## Mouse C2C12 myotubes treated with 200 µM resveratrol versus untreated: negative-mode metabolites

C2C12 myotubes were exposed to 200 µM resveratrol for 4 h and compared with untreated myotubes by HILIC LC-MS after cold methanol extraction. Resveratrol is a dietary polyphenol that is rapidly sulfated and glucuronidated; glucuronidation transfers glucuronic acid from UDP-glucuronic acid.

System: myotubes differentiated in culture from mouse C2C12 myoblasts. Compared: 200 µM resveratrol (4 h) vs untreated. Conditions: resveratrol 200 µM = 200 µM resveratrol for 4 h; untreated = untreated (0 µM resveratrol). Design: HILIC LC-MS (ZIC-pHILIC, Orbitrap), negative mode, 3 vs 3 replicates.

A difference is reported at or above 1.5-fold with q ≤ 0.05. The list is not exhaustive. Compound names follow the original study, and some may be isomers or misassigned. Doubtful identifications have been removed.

Of 73 compounds compared, 20 were higher and 10 lower in “resveratrol 200 µM” than in “untreated”.

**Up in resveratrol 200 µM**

| Metabolite | Fold | q |
| --- | --- | --- |
| Resveratrol | 9600x | 5e-06 |
| Cytidine | 13x | 0.0002 |
| Guanosine | 3.6x | 0.04 |
| Uridine | 2.7x | 0.0006 |
| GDP | 2.4x | 0.004 |
| Pantothenic acid | 2.3x | 0.0002 |
| Glutathione disulfide | 2.2x | 0.001 |
| S-Adenosylhomocysteine | 2.2x | 0.01 |
| Serine | 2x | 0.0002 |
| CDP | 2x | 0.02 |
| Methionine | 2x | 0.001 |
| Ornithine | 1.9x | 0.001 |
| Proline | 1.8x | 0.0005 |
| Aspartic acid | 1.7x | 0.0008 |
| Threonine | 1.7x | 0.0009 |
| Tryptophan | 1.7x | 0.001 |
| Histidine | 1.6x | 0.001 |
| Phenylalanine | 1.5x | 0.002 |

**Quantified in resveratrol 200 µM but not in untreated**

| Metabolite | Replicates detected |
| --- | --- |
| Resveratrol 3-O-glucuronide | 3/3 |
| cis-Resveratrol 3-O-glucuronide | 3/3 |

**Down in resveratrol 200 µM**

| Molecule | Fold | q |
| --- | --- | --- |
| Uracil | 11x | 1e-05 |
| Inosine | 3.3x | 0.02 |
| UDP-glucuronic acid | 3.2x | 2e-05 |
| Diphosphoglyceric acid | 2.9x | 2e-05 |
| Uric acid | 2.3x | 0.001 |
| CDP-choline | 2.2x | 0.003 |
| UDP-glucose | 2.1x | 6e-05 |
| IMP | 1.9x | 0.002 |
| Kynurenine | 1.6x | 0.04 |
| Sedoheptulose 7-phosphate | 1.5x | 0.0005 |

Resveratrol and its cis and trans 3-O-glucuronides are found in treated cells, and UDP-glucuronic acid and UDP-glucose are both lower, consistent with consumption of the sugar-nucleotide pool by conjugation. Cytidine rises strongly while uracil falls, and a set of amino acids is modestly higher. 200 µM is a high dose, so some changes may reflect cellular stress rather than specific signalling.